**Free volatiles in Tocai Friulano wine from deficit-irrigated versus fully irrigated vines**

Tocai Friulano vines (Vitis vinifera) in the open field were either fully irrigated or deficit irrigated from about 25 days after flowering until harvest. The grapes were microvinified as white wine over two seasons. The free volatile fraction was measured by GC-MS/MS. Monoterpenes, which give floral aromas, are made in the berry and can be affected by vine water status.

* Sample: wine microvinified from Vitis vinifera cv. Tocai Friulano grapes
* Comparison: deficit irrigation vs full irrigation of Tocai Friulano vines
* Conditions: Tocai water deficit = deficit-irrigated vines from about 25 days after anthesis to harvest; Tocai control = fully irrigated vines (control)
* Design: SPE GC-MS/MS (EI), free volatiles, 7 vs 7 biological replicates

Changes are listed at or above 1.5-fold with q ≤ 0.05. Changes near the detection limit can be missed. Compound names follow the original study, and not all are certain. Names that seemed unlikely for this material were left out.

Of 41 compounds compared, 2 were higher and 1 lower in “Tocai water deficit” than in “Tocai control”.

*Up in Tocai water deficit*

| compound | fold |
| --- | --- |
| alpha-Terpineol | 1.7x |
| trans-Linalool oxide | 1.5x |

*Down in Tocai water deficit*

| metabolite | fold |
| --- | --- |
| cis-3-Hexen-1-ol | 2x |

Two monoterpenes, alpha-terpineol and trans-linalool oxide, were higher in wines from water-stressed vines. cis-3-Hexen-1-ol, a C6 alcohol from the lipoxygenase pathway, was lower.